== Cecal metabolite changes in mice with DSS-induced colitis (negative-ion LC-MS) ==

Colitis was induced in C57 mice with dextran sulfate sodium (DSS) in their drinking water, a standard model of ulcerative colitis in which epithelial injury is followed by inflammation and a shift in gut bacteria. Cecal contents were compared with those of untreated mice by untargeted reverse-phase LC-MS in negative ion mode.

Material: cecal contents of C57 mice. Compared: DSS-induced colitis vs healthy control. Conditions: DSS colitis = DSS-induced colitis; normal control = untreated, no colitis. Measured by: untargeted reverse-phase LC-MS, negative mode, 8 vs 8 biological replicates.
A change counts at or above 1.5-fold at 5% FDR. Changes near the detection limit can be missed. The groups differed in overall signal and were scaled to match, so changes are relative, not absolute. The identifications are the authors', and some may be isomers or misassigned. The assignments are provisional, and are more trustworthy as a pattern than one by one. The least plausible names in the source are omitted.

Of 117 compounds tested, 11 were higher and 9 lower in “DSS colitis” than in “normal control”.

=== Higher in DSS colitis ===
Dihydroorotic acid: 11x, 8/8 agree, q=0.0002; Dihydrogenistein: 8.8x, 7/8 agree, q=0.02; Orotic acid: 5.3x, 8/8 agree, q=0.0005; Carbamoylaspartic acid: 3.1x, 7/8 agree, q=0.04; Ile-Trp: 2.7x, 8/8 agree, q=0.006; 5-Hydroxyindoleacetic acid: 2.5x, 7/8 agree, q=0.02; Lys-Ile: 2.4x, 8/8 agree, q=0.04; Asn-Val: 2.3x, 8/8 agree, q=0.008; Gln-Ile: 2.2x, 8/8 agree, q=0.02; Val-Ile: 2.1x, 8/8 agree, q=0.01; Ile-Leu: 1.6x, 8/8 agree, q=0.02.

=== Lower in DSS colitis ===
LPC 16:0: 4.7x, 8/8 agree, q=0.006; Adenine: 3.2x, 8/8 agree, q=0.006; Taurodeoxycholic acid: 3x, 8/8 agree, q=0.0005; Taurohyocholic acid: 2.7x, 8/8 agree, q=0.001; 4-Hydroxycinnamic acid: 2.5x, 8/8 agree, q=0.0002; Deoxycholic acid: 2.2x, 8/8 agree, q=0.0002; Urobilin: 2.1x, 7/8 agree, q=0.004; 9,10-DiHOME: 1.6x, 8/8 agree, q=0.01; Succinic acid: 1.6x, 8/8 agree, q=0.01.

The pyrimidine pathway intermediates carbamoylaspartate, dihydroorotate and orotate all rise, dihydroorotate by 11-fold. Falling compounds include deoxycholic acid and the taurine conjugates taurodeoxycholic and taurohyocholic acid, as well as urobilin. Deoxycholic acid and urobilin are bacterial products of bile acid and bilirubin metabolism. Lysophosphatidylcholine 16:0 drops most, by 4.7-fold.